N-Hydroxypipecolic acid

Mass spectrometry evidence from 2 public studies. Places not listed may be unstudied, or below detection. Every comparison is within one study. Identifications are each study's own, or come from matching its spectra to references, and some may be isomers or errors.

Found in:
root (Cucurbita pepo) [1 study]
leaf (Solanum tuberosum) [1 study]

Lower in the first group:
200 mM NaCl vs water (1 day), in roots of Cucurbita pepo cv. Xinhu 105 seedlings: 1.8× (n=3)